Asp-Glu

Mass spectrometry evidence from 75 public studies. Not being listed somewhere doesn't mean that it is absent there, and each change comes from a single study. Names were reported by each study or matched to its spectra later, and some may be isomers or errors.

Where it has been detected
• feces (Homo sapiens) — 5 studies
• liver (Mus musculus) — 3 studies
• feces (Mus musculus) — 3 studies
• cecal contents (Gallus gallus) — 2 studies
• urine (Homo sapiens) — 2 studies
• colon contents (Mus musculus) — 2 studies
• cecal contents (Mus musculus) — 2 studies
• intestinal contents (Acrossocheilus fasciatus) — 1 study
• skin (Ahaetulla prasina) — 1 study
• mycelium (Aspergillus fumigatus) — 1 study
• fruiting body (Auricularia heimuer) — 1 study
• cultured cells (Bacillus siamensis) — 1 study
• brain (Bombus terrestris) — 1 study
• whole organism (Bombyx mori) — 1 study
• feces (Bos taurus) — 1 study
• rectal contents (Bos taurus) — 1 study
• rumen fluid (Bos taurus) — 1 study
• blood serum (Bos taurus) — 1 study
• skeletal muscle (Capra hircus) — 1 study
• ovary (Capra hircus) — 1 study
• antler tip mesenchyme (Cervus nippon) — 1 study
• intestinal contents (Cyprinus carpio) — 1 study
• biofilm (Enterococcus faecalis) — 1 study
• root (Glycine max) — 1 study
• cultured cells (Hannaella zeae) — 1 study
• AGS cells (Homo sapiens) — 1 study
• CD14+ monocytes (Homo sapiens) — 1 study
• blood serum (Homo sapiens) — 1 study
• semen (Homo sapiens) — 1 study
• cultured cells (Komagataella phaffii) — 1 study
• anterior insular cortex (Macaca fascicularis) — 1 study
• parietal cortex (Macaca fascicularis) — 1 study
• primary visual cortex (Macaca fascicularis) — 1 study
• cultured cells (Microcystis aeruginosa) — 1 study
• cerebral cortex (Mus musculus) — 1 study
• glioblastoma (Mus musculus) — 1 study
• lung (Mus musculus) — 1 study
• duodenal contents (Mus musculus) — 1 study
• jejunal contents (Mus musculus) — 1 study
• ileal contents (Mus musculus) — 1 study
• femur (Mus musculus) — 1 study
• heart left ventricle (Mus musculus) — 1 study
• colon (Mus musculus) — 1 study
• jejunum (Mus musculus) — 1 study
• medial prefrontal cortex (Mus musculus) — 1 study
• intestine (Mus musculus) — 1 study
• intestinal contents (Mus musculus) — 1 study
• intestinal contents (Mus musculus with Escherichia coli) — 1 study
• stomach (Mus musculus) — 1 study
• cultured cells (Nostoc sp.) — 1 study
• rhizome (Paris fargesii) — 1 study
• rhizome (Paris forrestii) — 1 study
• rhizome (Paris polyphylla) — 1 study
• rhizome (Paris polyphylla var. yunnanensis) — 1 study
• hemolymph (Plagiodera versicolora) — 1 study
• leaf (Populus deltoides) — 1 study
• phloem (Populus deltoides) — 1 study
• colon (Rattus norvegicus) — 1 study
• blood plasma (Rattus norvegicus) — 1 study
• flower (Salix songarica) — 1 study
• leaf (Salix songarica) — 1 study
• intestinal contents (Siniperca chuatsi) — 1 study
• cultured cells (Staphylococcus aureus) — 1 study
• cultured cells (Streptomyces virginiae) — 1 study
• blood plasma (Sus scrofa) — 1 study
• IPEC-J2 cells (Sus scrofa) — 1 study
• IPEC-J2 cells (Sus scrofa with Porcine epidemic diarrhea virus) — 1 study
• IPEC-J2 cells (Sus scrofa with Rotavirus A) — 1 study
• IPEC-J2 cells (Sus scrofa with Rotavirus A with Porcine epidemic diarrhea virus) — 1 study
• fruiting body (Tremella fuciformis) — 1 study
• cane (Vitis vinifera) — 1 study

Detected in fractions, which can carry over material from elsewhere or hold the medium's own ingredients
• cultured cells, culture medium (Akkermansia muciniphila) — 1 study
• cultured cells, culture medium (Aspergillus fumigatus) — 1 study
• duodenum, mucus (Camelus bactrianus) — 1 study
• cultured cells, culture medium (Enterococcus faecium) — 1 study
• cultured cells, culture medium (Lacticaseibacillus rhamnosus) — 1 study
• cultured cells, culture medium (Limosilactobacillus fermentum) — 1 study
• root, root exudates (Musa acuminata) — 1 study

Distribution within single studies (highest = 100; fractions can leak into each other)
• Camelus bactrianus: duodenum mucus 100, ileum mucus 3, jejunum mucus 2

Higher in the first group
• Sphingomonas paucimobilis-conditioned vs uninoculated LB medium [LB broth culture supernatant for Sphingomonas paucimobilis]: 2.6× (n=3)
• DSS-induced colitis vs healthy [feces of mice]: 8.8× (n=9)

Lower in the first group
• uric acid (6400 µmol/L, 48 h) vs MRS medium alone [conditioned MRS medium of Lacticaseibacillus rhamnosus M2b cultures]: 1.5× (n=6)
• LPS-induced acute lung injury vs PBS [lung tissue of mice]: 1.6× (n=10)

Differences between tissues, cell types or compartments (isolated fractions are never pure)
• colonic vs duodenal contents, control mice [Mus musculus]: 2.9× lower (n=6)
• ileal vs duodenal Peyer's patches [Camelus bactrianus mucus]: 32× lower (n=6)
• jejunal vs duodenal Peyer's patches [Camelus bactrianus mucus]: 40× lower (n=6)